== Tryptophan-pathway metabolites in blood serum of Qinghai-Tibetan Plateau yaks (Bos grunniens) ==

Jugular blood serum was collected from control yaks on the Qinghai-Tibetan Plateau that were not exposed to polystyrene microplastics and were kept on the same basal diet and management as exposed animals. A targeted LC-MS/MS panel measured tryptophan and its breakdown products. Tryptophan is broken down by the host mainly along the kynurenine route, which leads toward NAD, and along the serotonin route. Gut and rumen microbes convert it into indole compounds such as indole-3-propionic acid, indole-3-lactic acid and indole-3-acetic acid.

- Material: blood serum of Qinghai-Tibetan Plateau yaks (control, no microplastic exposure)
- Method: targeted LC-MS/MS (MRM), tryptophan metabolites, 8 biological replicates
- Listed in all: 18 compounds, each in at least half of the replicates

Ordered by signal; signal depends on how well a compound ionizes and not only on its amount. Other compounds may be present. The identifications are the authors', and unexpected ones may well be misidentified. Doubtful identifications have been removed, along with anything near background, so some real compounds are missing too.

- Tryptophan
- Serine
- Kynurenine
- Nicotinamide
- Indole-3-acetic acid
- 5-Hydroxyindoleacetic acid
- Indole-3-propionic acid
- Kynurenic acid
- Indolelactic acid
- Tryptophol
- Indole-3-carboxaldehyde
- Xanthurenic acid
- Picolinic acid
- 3-Hydroxyanthranilic acid
- 5-Hydroxytryptophan
- 3-Hydroxykynurenine
- Quinolinic acid
- Tryptamine

Tryptophan has by far the strongest signal, followed by serine and kynurenine. Several kynurenine-route products were detected, including kynurenic, xanthurenic, picolinic and quinolinic acids and 3-hydroxykynurenine, alongside microbially derived indoles such as indole-3-acetic acid, indole-3-propionic acid and indolelactic acid. Each compound ionizes differently, so intensities are best compared for one compound across samples rather than between compounds.